# Metabolites in human PC-3M prostate cancer cells treated with control siRNA

PC-3M is a highly metastatic derivative of the androgen-independent PC-3 prostate cancer cell line. The cells were grown in serum-containing medium, transfected with a non-targeting control siRNA and harvested three days later. Their metabolites were surveyed by untargeted liquid chromatography–tandem mass spectrometry, with reverse-phase and HILIC separations covering both polar compounds and lipids.

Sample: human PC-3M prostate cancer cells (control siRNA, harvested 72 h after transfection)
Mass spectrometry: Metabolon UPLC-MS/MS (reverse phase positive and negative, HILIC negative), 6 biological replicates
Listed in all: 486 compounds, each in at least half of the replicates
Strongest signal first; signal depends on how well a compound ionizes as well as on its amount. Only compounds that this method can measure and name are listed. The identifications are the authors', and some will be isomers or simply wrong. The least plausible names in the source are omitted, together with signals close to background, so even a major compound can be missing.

Oleic acid or Vaccenic acid; Palmitic acid; N-Acetylaspartic acid; Palmitoleic acid; PC 16:0_18:1; Creatine; Glutamic acid; PC 16:0_16:1 (tentative); Stearic acid; PC 18:1_18:1; Proline; SM 18:1;O2/24:1 or SM 18:2;O2/24:0 (tentative); PC 16:1_18:1 (tentative); Myristic acid; Arginine; Leucine; Phosphocholine.
Linoleic acid; Phenylalanine; myo-Inositol; Cholesterol; Isoleucine; PE 18:1_18:1; Glutathione; PC 18:0_18:1; Methionine; Mead acid; Asparagine; Alanine; Glycerophosphocholine; trans-4-Hydroxyproline; Guanine; Choline; Lactic acid.
SM 34:1;O2; Lysine; SM 18:1;O2/24:0; PC 14:0_16:0; FA 20:2; Valine; Phosphate; Arachidonic acid; PE P-16:0/18:1 (tentative); Aspartic acid; Uracil; Glutamine; Threonine; PE 16:0_18:1; LPC 16:0; Nicotinamide; FA 20:1.
Tyrosine; Citric acid; PE 18:0_18:1; PC P-16:0/18:1 (tentative); Malic acid; LPC 18:1; PC 16:0_16:0; Uridine; Hypoxanthine; Succinic acid; Docosahexaenoic acid; FA 20:3; FA 17:1; Cer 18:1;O2/16:0; SM 18:1;O2/22:0 (tentative); PC 16:0_20:4; SM 42:3;O2 (tentative).
Pentadecanoic acid; 3-Phosphoglyceric acid; PS 18:0_18:1; 2-Hydroxypalmitic acid; Inosine; Serine; PE P-18:0/18:1; 15-Methylpalmitic acid; PE 16:1_18:1 (tentative); FA 22:5; SM 41:2;O2 (tentative); PC 18:1_22:6 (tentative); Citrulline; MG 16:0; PE P-16:0/20:4 (tentative); PC 16:0_22:6; Taurine.
SM 18:1;O2/22:1 or SM 18:2;O2/22:0 or SM 16:1;O2/24:1 (tentative); PC P-16:0/16:0 (tentative); PS 16:0_18:1; LPE 18:1; PE 18:0_20:4; Guanosine; PS 18:1_18:1; HexCer 18:1;O2/16:0; EPA; SM 18:1;O2/14:0 or SM 16:1;O2/16:0 (tentative); Glycine; FA 22:4; FA 14:1; Tryptophan; Phosphoenolpyruvic acid; SM 18:2;O2/16:0 or SM 18:1;O2/16:1 (tentative); LPE 18:0.
PE 18:1_20:4 (tentative); ADMA or SDMA; MG 18:1; N-Acetylalanine; PE 16:0_18:2; Cysteine; PE 18:1_18:2 (tentative); Sphingosine; Heptadecanoic acid; FA 22:1; SM 18:0;O2/16:0 (tentative); SM 18:1;O2/23:0 (tentative); SM 33:1;O2 (tentative); PE P-16:0/18:2 (tentative); Glycerophosphoethanolamine; PC 16:0_18:0; PI 18:0_20:4.
PI 18:0_18:1 (tentative); Cer 18:2;O2/24:1 (tentative); N-Acetylglucosamine or N-Acetylgalactosamine; Pantothenic acid; Sedoheptulose 7-phosphate; Carnitine; LPE P-16:0 (tentative); LPC 18:0; HexCer 18:1;O2/24:1 (tentative); CMP; N-Acetylmethionine; Glyceric acid; LPE 16:0; Glucose; PI 16:0_18:1 (tentative); FA 22:2; 13-Methylmyristic acid.
PG 18:1_18:1; beta-Alanine; UMP; PE 16:0_20:4 (tentative); Betaine; Glycerophosphoglycerol; LPI 18:0; Histidine; 2-Hydroxystearic acid; PC P-16:0/18:2 (tentative); Erythronic acid (tentative); Aconitic acid; LPC 16:1 (tentative); Glycerophosphoinositol (tentative); PC 18:0_20:4; N-Acetylneuraminic acid; Fumaric acid.
PE P-18:0/20:4 (tentative); LPG 18:1 (tentative); Lauric acid; HexCer 18:1;O2/24:1;OH (tentative); Arachidic acid; PG 16:0_18:1; LPI 18:1 (tentative); LPC P-16:0 (tentative); DG 18:1_18:1 (tentative); CAR 2:0; FA 24:6; Pyroglutamic acid; Adenosine; Sphingadienine; Pseudouridine; PE 18:1_22:6 (tentative); PC 14:0_20:4 (tentative).
PG 16:1_18:1 (tentative); Oleoyl ethanolamide; SM 38:1;O2 (tentative); Creatinine; 3-Hydroxy-3-methylglutaric acid; GABA; Cer 18:0;O2/16:0; Ornithine; GMP; AMP; N-Acetylserine; Pantetheine 4'-phosphate; LPE P-18:0 (tentative); Cer 40:2;O2 (tentative); N-Acetylglutamic acid; DG 16:0_18:1 (tentative); SM 39:1;O2 (tentative).
PE 18:0_22:6 (tentative); Cer 18:1;O2/18:0 (tentative); FA 16:2; Glycerol; Fructose; Thiamine; PG 18:0_18:1; Sulfate (tentative); PI 18:1_18:1; PE 16:0_22:6 (tentative); DG 18:1_20:4 (tentative); Malonic acid; Cer 18:2;O2/16:0 (tentative); Sedoheptulose; Cystathionine; LPE P-18:1 (tentative); DG 18:1_18:2.
NMN; Desmosterol; SM 18:0;O2/22:0 (tentative); 2-Oxoglutaric acid; Cer 18:2;O2/22:0 (tentative); Hypotaurine; SM 18:1;O2/18:0; MG 14:0; 17-Methylstearic acid; S-Adenosylhomocysteine; Glucose 6-phosphate; DG 16:1_18:1 (tentative); LacCer 18:1;O2/24:1 (tentative); CAR 5:0; alpha-Tocopherol; LPC 18:2; Cer 32:1;O2 (tentative).
Glutathione disulfide; LPI 16:0; Adenine; PC 18:0_22:6; PI 16:1_18:1 (tentative); LPI 20:4 (tentative); Mannose; DG 16:0_18:2 (tentative); LacCer 18:1;O2/16:0; Ribose; Cer 18:1;O2/16:0;OH; N-Monomethylarginine; Spermidine; Orotic acid; HexCer 18:2;O2/22:0 (tentative); N-Acetylglucosamine 6-phosphate; PC P-16:0/20:4 (tentative).
Allantoin; 2-Hydroxyglutaric acid; Ribonic acid; 6-Phosphogluconic acid; Cer 38:1;O2 (tentative); beta-Citrylglutamic acid; 4-Guanidinobutanoic acid; N-Acetylthreonine; Pantetheine; SM 38:0;O2 (tentative); DG 18:0_20:4 (tentative); Nonadecanoic acid; N-Acetylaspartylglutamic acid; Pyruvic acid; 3-Hydroxyisovaleric acid; 2,3-Bisphosphoglyceric acid; LPG 18:2 (tentative).
LPG 16:0 (tentative); Deoxycarnitine; DG 16:0_20:4 (tentative); Sphinganine; Xanthine; Glycerol 2-phosphate; SM 18:2;O2/23:1 (tentative); N-Acetyltaurine; Methionine sulfoxide; Nicotinamide riboside; LPI 18:2 (tentative); 3-Hydroxystearic acid; DG 14:0_18:1 or DG 16:0_16:1 (tentative); NAD+; N6,N6,N6-Trimethyllysine; 5'-Methylthioadenosine; SM 18:0;O2/14:0 (tentative).
Mannitol or Sorbitol; Ribose 1-phosphate; CAR 3:0; PE 16:0_16:0 (tentative); N-Formylmethionine; Cer 35:1;O2 (tentative); Cys-Gly; Phosphocreatine; Galactonic acid; Phe-Gly; LPS 18:1; SPB 16:1;O2 (tentative); Cysteinesulfinic acid; Pyridoxal; LPS 18:0 (tentative); SM 18:1;O2/18:1 or SM 18:2;O2/18:0; DG 18:0_18:2 (tentative).
Glucuronic acid; Val-Gly; Gulonic acid (tentative); HexCer 18:1;O2/23:1 or HexCer 17:1;O2/24:1 (tentative); Azelaic acid; Kynurenine; Glycerol 3-phosphate; HexCer 18:1;O2/18:0; LPE 18:0 (tentative); SM 43:1;O2 (tentative); Phosphoethanolamine; Hexose diphosphate; MG 18:2; SM 32:2;O2 (tentative); MG 17:0; LPC 16:0 (tentative); UDP-glucuronic acid.
Ile-Gly; gamma-Glu-Cys; Adenosine 2'-phosphate; Glutaric acid; S-Adenosylmethionine; Pyridoxamine; gamma-Glu-Glu; N-Oleoyl taurine; SM 31:1;O2 (tentative); LPE 18:2 (tentative); Mannose 6-phosphate; CMP-N-acetylneuraminic acid; HexCer 16:1;O2/24:1 or HexCer 18:1;O2/22:1 (tentative); LPG 18:0; 5-Aminopentanoic acid; Capric acid; 2-Hydroxymyristic acid.
3'-UMP; Gly-Leu; UDP-glucose; Maleic acid; Thiamine monophosphate; Threonic acid; Isocitric acid; LPS 16:0 (tentative); Phytosphingosine; 4-Hydroxyphenyllactic acid; Ethylmalonic acid; 3'-AMP; Xanthosine; LPC 24:0; Galactose 1-phosphate; N-Glycolylneuraminic acid; N1-Acetylspermidine or N8-Acetylspermidine.
Palmitoleoyl ethanolamide (tentative); 2-Methylcitric acid or Homocitric acid; Gluconic acid; 5-Aminovaleric acid betaine; Tyr-Gly; LPE 20:4 (tentative); Arabonic acid or Xylonic acid; Arabitol or Xylitol; Orotidine; Argininosuccinic acid; Cholest-4-en-3-one; SM 40:3;O2 (tentative); 5-Methyluridine; 7-Hydroxycholesterol; N-Acetylglucosamine 1-phosphate; Glycerophosphoserine (tentative); 1-Methylhistidine.
N-Acetylglucosaminylasparagine; DG 34:3 (tentative); FAD; Pro-Gly; MG 15:0; 1-Methyladenosine; 2-Methylguanosine; CDP-choline; MG 20:3; 3-Hydroxymyristic acid; Putrescine; GDP-fucose; Methylsuccinic acid; N-Acetylputrescine; Gly-Val; Thymidine; 2-Hydroxynervonic acid (tentative).
Coenzyme A; N-Stearoyltaurine; UDP-galactose; SPB 20:1;O2 (tentative); S-Methylcysteine; SM 33:2;O2 (tentative); Homocysteine; SM 18:2;O2/24:2 (tentative); Xanthosine 5'-monophosphate; Pyridoxine; Cysteine-glutathione disulfide; Cytidine; FA 12:1; N5-Acetylornithine; Ribulose 5-phosphate or Xylulose 5-phosphate; PI 16:0_16:0 (tentative); Pyridoxamine 5'-phosphate.
Erythritol; MG 20:3 (tentative); N-Acetylasparagine; Glutamic acid 5-methyl ester; N6-Methyladenosine; 2'-O-Methylcytidine; 2'-O-Methyluridine; N-Acetylcysteine; 2-Hydroxy-3-methylbutyric acid; 7-Methylguanine; DG 16:0_16:0 (tentative); Imidazolelactic acid; Linoleoyl ethanolamide; N6,N6-Dimethyladenosine; Methyl phosphate; 2-Hydroxydecanoic acid; UDP.
3-Hydroxyisobutyric acid; 2-Aminoadipic acid; O-Sulfotyrosine; MG 20:4; N-Oleoyl serine; N-Palmitoyl serine; Pipecolic acid; Phe-Ala; Trp-Gly; 3-Hydroxydodecanoic acid; Phenyllactic acid; 2-Hydroxyadipic acid; Deoxyinosine; N-Acetylglutamine; N-Palmitoyltaurine; N-Acetylmethionine sulfoxide; N2,N2-Dimethylguanosine.
DG 18:2_20:4 (tentative); Galactosylglycerol (tentative); CDP; Leu-Gly; 3'-GMP; Deoxyuridine; N-Acetylisoputreanine (tentative); CAR 4:0; PRPP; Dihydrouridine; Lanthionine; Biotin; N-Acetylvaline; Carnosine; 4-Acetamidobutanoic acid; dTMP; 2-Hydroxyeicosanoic acid (tentative).
Anandamide; Bilirubin; Pyridoxal 5'-phosphate; Thymine; Galactosylhydroxylysine; DG 14:0_16:0; Pterin; gamma-Glutamyl-2-aminobutyric acid; Deoxyguanosine; 3-Methylglutaconic acid; Riboflavin; S-Methylglutathione; 3-Methylcytidine; N6-Acetyllysine; Ribitol; N6-Carbamoylthreonyladenosine; DG 30:1 (tentative).
PG 16:0_16:0; CDP-ethanolamine; CAR 16:0; epsilon-(gamma-Glutamyl)lysine; Homocitrulline; Spermine; 2'-GMP (tentative); DG 32:1 (tentative); 4-Pyridoxic acid; Cysteic acid; Acetyl-CoA; CAR 18:1; 2-Hydroxybutyric acid or 2-Hydroxyisobutyric acid; gamma-Glu-Leu; 3-Hydroxybutyrylcarnitine; gamma-Glu-Gln; N-Acetylphenylalanine.
Urea; Imidazoleacetic acid; Palmitoylcholine; N-Acetylarginine; Retinol; Methionine sulfone; cAMP; FMN; Saccharopine; gamma-Glu-Phe.

Free long-chain fatty acids lead the list, chiefly oleic or vaccenic, palmitic and palmitoleic acid, followed by abundant phosphatidylcholines and sphingomyelins, amino acids, creatine and glutathione. N-acetylaspartic acid also ranks near the top, a compound better known from neurons. Signal intensities in an untargeted survey depend on how well each compound ionizes, so the order across chemical classes is only a rough guide to amounts.